Small molecules in whole Thitarodes xiaojinensis larvae infected with Ophiocordyceps sinensis (positive-mode LC-MS)

Ophiocordyceps sinensis is a fungus that parasitizes ghost moth larvae, growing inside them and ultimately mummifying the host. Laboratory-reared Thitarodes xiaojinensis larvae were inoculated with blastospores at the 5th instar and collected as a pool at the 8th instar. The pool was freeze-dried, ground, extracted with methanol and analysed by reversed-phase LC-MS in positive ion mode.

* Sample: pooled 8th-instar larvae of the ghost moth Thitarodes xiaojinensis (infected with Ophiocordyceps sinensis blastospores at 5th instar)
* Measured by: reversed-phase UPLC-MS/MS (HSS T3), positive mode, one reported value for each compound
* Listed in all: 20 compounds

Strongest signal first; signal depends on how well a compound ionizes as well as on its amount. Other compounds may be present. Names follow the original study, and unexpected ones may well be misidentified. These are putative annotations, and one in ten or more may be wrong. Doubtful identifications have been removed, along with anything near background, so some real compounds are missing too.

* Cholesterol
* Leucine
* DOPA
* Nicotinamide
* Phenylalanine
* Glucose 1-phosphate
* Pyroglutamic acid
* Guanosine
* Threonine
* Glycerol
* CAR 2:0
* Phosphate
* AMP
* Histidine
* Riboflavin
* Palmitoleic acid
* Inosine
* Phosphocholine
* Pantothenic acid
* Arginine

Cholesterol and leucine give by far the strongest signals among the named compounds. Insects cannot make sterols and take them from the diet. The extract contains fungal as well as host material, so not every compound can be assigned to the larva.